Title: Leaf metabolite changes in Arabidopsis med18 mutants 24 hours after Pseudomonas syringae infection

The med18 mutant lacks a head-module subunit of the Mediator transcriptional co-regulator. Leaves of 5-week-old med18 T-DNA mutant plants were infiltrated with Pseudomonas syringae pv. tomato DC3000 or with buffer and harvested after 24 hours. Metabolites were profiled by reverse-phase LC-MS in positive ion mode.

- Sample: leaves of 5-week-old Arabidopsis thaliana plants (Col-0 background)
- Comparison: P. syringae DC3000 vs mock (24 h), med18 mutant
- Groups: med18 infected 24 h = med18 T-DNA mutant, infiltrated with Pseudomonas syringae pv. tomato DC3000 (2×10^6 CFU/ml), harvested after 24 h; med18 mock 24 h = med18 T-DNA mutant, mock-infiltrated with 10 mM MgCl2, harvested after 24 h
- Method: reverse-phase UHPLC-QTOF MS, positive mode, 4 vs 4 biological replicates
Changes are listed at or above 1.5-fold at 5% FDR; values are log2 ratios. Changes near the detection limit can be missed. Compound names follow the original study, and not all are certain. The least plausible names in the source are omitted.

Of 44 compounds compared, 7 were higher and 5 lower in “med18 infected 24 h” than in “med18 mock 24 h”.

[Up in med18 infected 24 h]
name	log2 fold change	same direction in	q
Pipecolic acid	+1.8	4/4	5e-05
LPE 16:0	+1.0	4/4	0.03
LPC 16:0	+0.9	4/4	0.03
Tryptophan	+0.8	4/4	0.008
Phenylalanine	+0.8	4/4	0.003
LPC 18:1	+0.7	4/4	0.03
LPE 18:2	+0.6	4/4	0.04

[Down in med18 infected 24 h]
metabolite	log2 fold change	same direction in	q
Guanosine	-1.0	4/4	0.008
Uracil	-0.9	4/4	0.004
Adenosine	-0.7	4/4	0.02
Citrulline	-0.7	4/4	0.003
Xanthine	-0.7	4/4	0.001

Pipecolic acid, tryptophan, phenylalanine and some lysophospholipids rise. Nucleosides and nucleobases such as guanosine, adenosine, uracil and xanthine fall, along with citrulline. The drop in nucleosides matches an early response that is also seen in infected wild-type leaves.